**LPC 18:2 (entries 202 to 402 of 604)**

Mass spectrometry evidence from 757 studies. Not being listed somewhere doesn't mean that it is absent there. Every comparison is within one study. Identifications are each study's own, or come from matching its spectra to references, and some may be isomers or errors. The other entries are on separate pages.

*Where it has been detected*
HONE-1 cells (Homo sapiens) | 1 study
HL-60 cells (Homo sapiens) | 1 study
T47D cells (Homo sapiens) | 1 study
myometrium (Homo sapiens) | 1 study
colorectal tumor (Homo sapiens) | 1 study
carotid atherosclerotic plaque (Homo sapiens) | 1 study
HepG2 cells (Homo sapiens) | 1 study
nasal lavage fluid (Homo sapiens) | 1 study
bronchoalveolar lavage fluid (Homo sapiens with Mycoplasma pneumoniae) | 1 study
iPSC-derived neural cells (Homo sapiens) | 1 study
aortic valve (Homo sapiens) | 1 study
HEK293T cells (Homo sapiens) | 1 study
seminal plasma (Homo sapiens) | 1 study
vagina (Homo sapiens) | 1 study
Huh7 cells (Homo sapiens) | 1 study
bronchoalveolar lavage fluid (Homo sapiens) | 1 study
heart left ventricle (Homo sapiens) | 1 study
colostrum (Homo sapiens) | 1 study
HK-2 cells (Homo sapiens) | 1 study
breast cancer xenograft (Homo sapiens with Mus musculus) | 1 study
breast cancer xenograft (Homo sapiens with Mus musculus with Gallus gallus) | 1 study
LIM1215 cells (Homo sapiens) | 1 study
stomach (Homo sapiens) | 1 study
diabetic foot ulcer (Homo sapiens with Staphylococcus aureus) | 1 study
platelets (Homo sapiens) | 1 study
colon (Homo sapiens) | 1 study
NCI-H460 cells (Homo sapiens) | 1 study
HEC-1-B cells (Homo sapiens) | 1 study
left atrial appendage (Homo sapiens) | 1 study
synovial fluid (Homo sapiens) | 1 study
skin fibroblasts (Homo sapiens) | 1 study
N/TERT-1 cells (Homo sapiens) | 1 study
A549 cells (Homo sapiens with Alphainfluenzavirus influenzae) | 1 study
786-O xenograft tumor (Homo sapiens with Mus musculus) | 1 study
glioma cells (Homo sapiens) | 1 study
kidney (Homo sapiens) | 1 study
vitreous humor (Homo sapiens) | 1 study
biliary organoids (Homo sapiens) | 1 study
podocytes (Homo sapiens) | 1 study
gastric cancer cell lines (Homo sapiens) | 1 study
AGS cells (Homo sapiens with Helicobacter pylori) | 1 study
AGS cells (Homo sapiens with Helicobacter pylori with Latilactobacillus sakei) | 1 study
corneal epithelial cells (Homo sapiens) | 1 study
corneal epithelial cells (Homo sapiens with Panax notoginseng) | 1 study
A2780/DDP cells (Homo sapiens) | 1 study
breast (Homo sapiens) | 1 study
bronchial epithelial lining fluid (Homo sapiens) | 1 study
sputum (Homo sapiens) | 1 study
Ramos cells (Homo sapiens) | 1 study
PC-3M cells (Homo sapiens) | 1 study
lung (Homo sapiens) | 1 study
skin (Homo sapiens) | 1 study
patient-derived xenograft tumor (Homo sapiens with Mus musculus) | 1 study
breast tumor (Homo sapiens) | 1 study
meconium (Homo sapiens) | 1 study
HepaRG cells (Homo sapiens) | 1 study
hepatocytes (Homo sapiens) | 1 study
blood plasma (Homo sapiens with Trypanosoma brucei) | 1 study
HEK293 cells (Homo sapiens) | 1 study
gingiva (Homo sapiens) | 1 study
oropharynx (Homo sapiens) | 1 study
uterine fluid (Homo sapiens) | 1 study
meningioma (Homo sapiens) | 1 study
blood plasma (Homo sapiens with Plasmodium falciparum) | 1 study
MCF-7 cells (Homo sapiens) | 1 study
activated T cells (Homo sapiens) | 1 study
esophageal squamous cell carcinoma cells (Homo sapiens) | 1 study
glioblastoma xenograft (Homo sapiens with Mus musculus) | 1 study
brain organoids (Homo sapiens) | 1 study
nasal mucus (Homo sapiens) | 1 study
H9 embryonic stem cells (Homo sapiens) | 1 study
colorectum (Homo sapiens) | 1 study
OVCAR-8 cells (Homo sapiens) | 1 study
follicular fluid (Homo sapiens) | 1 study
cerebral cortex (Homo sapiens) | 1 study
corpus callosum (Homo sapiens) | 1 study
PANC-1 cells (Homo sapiens) | 1 study
SW1990 cells (Homo sapiens) | 1 study
pancreas (Homo sapiens) | 1 study
breast cancer cell lines (Homo sapiens) | 1 study
ISE6 cells (Ixodes scapularis) | 1 study
ISE6 cells (Ixodes scapularis with Anaplasma phagocytophilum) | 1 study
ISE6 cells (Ixodes scapularis with Borrelia burgdorferi) | 1 study
ISE6 cells (Ixodes scapularis with Rickettsia buchneri) | 1 study
leaf (Kandelia obovata) | 1 study
cultured cells (Komagataella phaffii) | 1 study
shoot (Lavandula angustifolia) | 1 study
promastigotes (Leishmania donovani) | 1 study
hemolymph plasma (Litopenaeus vannamei with Vibrio parahaemolyticus) | 1 study
bud (Lycium barbarum) | 1 study
forewing (Lycorma delicatula) | 1 study
anterior insular cortex (Macaca fascicularis) | 1 study
parietal cortex (Macaca fascicularis) | 1 study
primary visual cortex (Macaca fascicularis) | 1 study
colon (Macaca fascicularis) | 1 study
blood plasma (Macaca fascicularis with Plasmodium knowlesi) | 1 study
bone marrow plasma (Macaca fascicularis with Plasmodium knowlesi) | 1 study
blood plasma (Macaca mulatta with Plasmodium coatneyi) | 1 study
bone marrow plasma (Macaca mulatta with Plasmodium knowlesi) | 1 study
hepatopancreas (Macrobrachium rosenbergii) | 1 study
flower bud (Malus domestica) | 1 study
leaf (Medicago sativa) | 1 study
seed (Medicago truncatula) | 1 study
intestinal contents (Micropterus salmoides) | 1 study
root (Monochasma savatieri) | 1 study
glioblastoma (Mus musculus) | 1 study
cecal contents (Mus musculus with Clostridioides difficile) | 1 study
bone marrow-derived dendritic cells (Mus musculus) | 1 study
duodenal contents (Mus musculus) | 1 study
jejunal contents (Mus musculus) | 1 study
ileal contents (Mus musculus) | 1 study
enthesis interstitial fluid (Mus musculus) | 1 study
EO771 cells (Mus musculus) | 1 study
cancer-associated adipocytes (Mus musculus) | 1 study
hematopoietic stem cells (Mus musculus) | 1 study
testis (Mus musculus) | 1 study
B16 cells (Mus musculus) | 1 study
oral squamous cell carcinoma (Mus musculus) | 1 study
femur (Mus musculus) | 1 study
heart left ventricle (Mus musculus) | 1 study
bone marrow-derived osteoclasts (Mus musculus) | 1 study
hepatocellular carcinoma (Mus musculus) | 1 study
jejunum (Mus musculus) | 1 study
medial prefrontal cortex (Mus musculus) | 1 study
BV-2 cells (Mus musculus) | 1 study
tumor-associated macrophages (Mus musculus) | 1 study
frontal lobe (Mus musculus) | 1 study
skin wound (Mus musculus) | 1 study
feces (Mus musculus with Limosilactobacillus fermentum) | 1 study
spleen B cells (Mus musculus) | 1 study
4T1 tumor (Mus musculus) | 1 study
skin (Mus musculus) | 1 study
tear fluid (Mus musculus) | 1 study
KPC cells (Mus musculus) | 1 study
MSIE cells (Mus musculus) | 1 study
MC3T3-E1 cells (Mus musculus) | 1 study
intestine (Mus musculus) | 1 study
hepatocytes (Mus musculus) | 1 study
left ventricle (Mus musculus) | 1 study
milk (Mus musculus) | 1 study
liver tumor (Mus musculus) | 1 study
colorectal tumor (Mus musculus) | 1 study
colon contents (Mus musculus with Toxoplasma gondii) | 1 study
subcutaneous adipose tissue (Mus musculus) | 1 study
colonic contents (Mus musculus) | 1 study
gut contents (Mus musculus) | 1 study
intestinal contents (Mus musculus with Escherichia coli) | 1 study
stomach (Mus musculus) | 1 study
inner ear (Mus musculus) | 1 study
epididymal white adipose tissue (Mus musculus) | 1 study
visceral white adipose tissue (Mus musculus) | 1 study
forebrain (Mus musculus with Toxoplasma gondii) | 1 study
embryonic stem cells (Mus musculus) | 1 study
prostate (Mus musculus) | 1 study
placenta (Mus musculus) | 1 study
fetal serum (Mus musculus) | 1 study
brown adipose tissue (Mus musculus) | 1 study
embryonic fibroblasts (Mus musculus) | 1 study
macrophages (Mus musculus) | 1 study
blood serum (Mus musculus with Babesia microti) | 1 study
colon contents (Mus musculus with Trichinella spiralis) | 1 study
articular cartilage (Mus musculus) | 1 study
bone marrow stromal cells (Mus musculus) | 1 study
bone marrow monocytes (Mus musculus) | 1 study
ovary (Mytilus edulis) | 1 study
testis (Mytilus edulis) | 1 study
leaf (Nicotiana benthamiana) | 1 study
leaf (Nicotiana tabacum with Bacillus velezensis) | 1 study
root (Nicotiana tabacum) | 1 study
longissimus dorsi muscle (Oryctolagus cuniculus) | 1 study
abdominal aorta (Oryctolagus cuniculus) | 1 study
seed (Oryza sativa) | 1 study
leaf (Osmanthus fragrans) | 1 study
blood plasma (Ovis aries) | 1 study
colonic contents (Ovis aries) | 1 study
feces (Ovis aries) | 1 study
skeletal muscle satellite cells (Ovis aries) | 1 study
rumen contents (Ovis aries) | 1 study
root (Paeonia lactiflora) | 1 study
left ventricle (Papio anubis) | 1 study
rhizome (Paris fargesii) | 1 study
rhizome (Paris forrestii) | 1 study
rhizome (Paris polyphylla) | 1 study
rhizome (Paris polyphylla var. yunnanensis) | 1 study
gill (Penaeus vannamei) | 1 study
mycelium (Penicillium italicum) | 1 study
leaf (Piper sarmentosum) | 1 study
flower (Piper sarmentosum) | 1 study
fruit (Piper sarmentosum) | 1 study
root (Piper sarmentosum) | 1 study
leaf (Populus deltoides) | 1 study
root (Prunus mume with Prunus persica) | 1 study
root (Prunus mume) | 1 study
esophagus (Rattus norvegicus) | 1 study
colon (Rattus norvegicus) | 1 study
lung (Rattus norvegicus) | 1 study
myocardium (Rattus norvegicus) | 1 study
INS-1 cells (Rattus norvegicus) | 1 study
hepatocytes (Rattus norvegicus) | 1 study
CTX TNA2 cells (Rattus norvegicus) | 1 study
feces (Rhinolophus ferrumequinum) | 1 study